**CAR 5:0;DC**

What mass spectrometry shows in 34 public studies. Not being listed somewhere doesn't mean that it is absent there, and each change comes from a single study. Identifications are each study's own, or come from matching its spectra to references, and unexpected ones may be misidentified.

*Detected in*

• blood plasma (Homo sapiens) | 9 studies
• blood serum (Mus musculus) | 6 studies
• blood serum (Homo sapiens) | 4 studies
• urine (Homo sapiens) | 3 studies
• feces (Homo sapiens) | 2 studies
• liver (Mus musculus) | 2 studies
• brain (Mus musculus) | 2 studies
• colostrum (Homo sapiens) | 1 study
• dried blood spot (Homo sapiens) | 1 study
• meconium (Homo sapiens) | 1 study
• glioblastoma xenograft (Homo sapiens with Mus musculus) | 1 study
• colorectum (Homo sapiens) | 1 study
• pancreas (Homo sapiens) | 1 study
• heart (Mus musculus) | 1 study
• cecal contents (Mus musculus) | 1 study
• placenta (Mus musculus) | 1 study
• fetal serum (Mus musculus) | 1 study
• cerebral cortex (Mus musculus) | 1 study
• striatum (Mus musculus) | 1 study
• feces (Mus musculus) | 1 study
• longissimus dorsi muscle (Ovis aries) | 1 study
• heart (Sus scrofa) | 1 study

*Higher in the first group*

• postnatal day 56 vs postnatal day 21, vehicle-treated — mid-brain segment including basal ganglia of C57BL/6 mice — 2.8x (n=6)
• antibiotic treatment vs untreated — feces of female C57BL/6J mice — 11x (n=8)

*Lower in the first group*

• 6 months after COVID-19 hospitalization vs healthy controls — EDTA blood plasma of adults — 1.5x (n=28)